Metabolites in hypocotyls of non-grafted pumpkin (Cucurbita moschata) seedlings after root excision

Pumpkin seedlings of a cultivar used as a watermelon rootstock had their roots cut off. The remaining hypocotyl was then left to regenerate adventitious roots. This ungrafted material serves as the baseline for comparison with self-grafted and watermelon-grafted seedlings, in which the watermelon scion suppresses adventitious rooting. Hypocotyl tissue was collected during the rooting period and profiled by untargeted liquid chromatography–mass spectrometry in negative ion mode.

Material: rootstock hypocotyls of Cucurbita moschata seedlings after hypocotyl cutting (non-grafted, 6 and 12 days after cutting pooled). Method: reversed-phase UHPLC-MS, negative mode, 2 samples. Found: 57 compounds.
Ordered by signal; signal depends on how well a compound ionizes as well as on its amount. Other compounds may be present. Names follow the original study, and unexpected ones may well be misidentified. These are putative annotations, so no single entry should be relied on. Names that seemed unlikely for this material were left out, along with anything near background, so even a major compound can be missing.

rank,molecule
1,Malic acid
2,PI 16:0_18:3
3,Citric acid
4,Palmitic acid
5,Tryptophan
6,Myristic acid
7,Inosine
8,13-HODE
9,Palmitoleic acid
10,Glyceric acid
11,FA 18:1;O2
12,Gluconic acid
13,PA 18:2_18:3
14,Uridine
15,Phosphate
16,"9,12,13-TriHOME"
17,Guanosine
18,3-Methyl-2-oxovaleric acid
19,4-Hydroxybenzoic acid
20,Ketoleucine
21,Pantothenic acid
22,3-Methyl-2-oxobutanoic acid
23,Alanine
24,Fructose 6-phosphate
25,16-Hydroxyhexadecanoic acid
26,3-Isopropylmalic acid
27,Caffeic acid hexoside
28,Capric acid
29,Citramalic acid
30,Valine
31,GABA
32,Allantoic acid
33,Phenylacetic acid
34,Serine
35,Malonic acid
36,Adenosine
37,Oxalic acid
38,Pyroglutamic acid
39,Vanillic acid
40,PE 16:0_18:2
41,FMN
42,Salicylic acid
43,Ornithine
44,Oleic acid
45,Chlorogenic acid
46,Asparagine
47,Quinic acid
48,Cucurbitacin I
49,Citrulline
50,Histidine
51,Rhamnose
52,Arginine
53,UDP-N-acetylglucosamine
54,MGDG 18:3_18:3
55,Apigenin 7-glucoside
56,Indole-3-carboxylic acid
57,LPE 18:1

Malic acid dominates the signal, well ahead of citric acid, fatty acids and tryptophan. The list also includes membrane lipids such as PI, PA and MGDG species, oxidized linoleate products such as 13-HODE and 9,12,13-TriHOME, and branched-chain keto acids. Cucurbitacin I, a bitter triterpenoid characteristic of the gourd family, is detected, as are citrulline and the auxin-related compound indole-3-carboxylic acid.